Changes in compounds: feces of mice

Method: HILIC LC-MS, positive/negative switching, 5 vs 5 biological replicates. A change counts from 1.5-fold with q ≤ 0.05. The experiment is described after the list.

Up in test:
Compound	Fold change	Same direction in
UDP-N-acetylglucosamine	12-fold	5/5
Myristic acid	5.4-fold	5/5
Hydrocinnamic acid	4.6-fold	5/5
Imidazolepropionic acid	4.1-fold	5/5
Inosine	3.8-fold	5/5
Leu-Arg	3.7-fold	5/5
Arg-Ala	3.3-fold	5/5
Anserine	3.2-fold	5/5
CAR 18:0	3.2-fold	4/4
Palmitic acid	2.7-fold	5/5
Sulfate	2.6-fold	4/5
FA 20:1	2.5-fold	5/5
Phenylalanine	2-fold	5/5
Stearic acid	1.9-fold	5/5
Caproic acid	1.8-fold	5/5

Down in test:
Metabolite	Fold change	Same direction in
Raffinose	9-fold	5/5
Glucose	7.7-fold	5/5
Malic acid	6.2-fold	5/5
Aspartic acid	5.9-fold	5/5
Sphinganine	4.6-fold	5/5
Fructose	4.5-fold	5/5
Sphingosine	4.3-fold	5/5
N-Acetylmethionine	3.9-fold	5/5
Cystathionine	3.5-fold	5/5
Lignoceric acid	3.4-fold	4/5
Dimethylarginine	3.2-fold	5/5
FA 20:3	2.2-fold	5/5
Threonic acid	2.2-fold	5/5
Pentadecanoic acid	2.2-fold	5/5

What differed: ketogenic diet vs control purified diet. Mice were fed a purified ketogenic diet or a purified control diet of similar refined ingredients, and feces were collected 8 hours after an oral dose of the PI3K inhibitor alpelisib. The ketogenic diet is very high in fat and almost free of carbohydrate, so this comparison isolates macronutrient composition more than phytochemical content.

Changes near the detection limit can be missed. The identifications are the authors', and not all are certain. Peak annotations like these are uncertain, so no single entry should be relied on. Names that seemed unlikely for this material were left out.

Sugars, including raffinose, glucose and fructose, are several-fold lower in ketogenic-diet feces, fitting a carbohydrate-poor diet. Saturated fatty acids such as myristic, palmitic and stearic acid are higher, as is UDP-N-acetylglucosamine.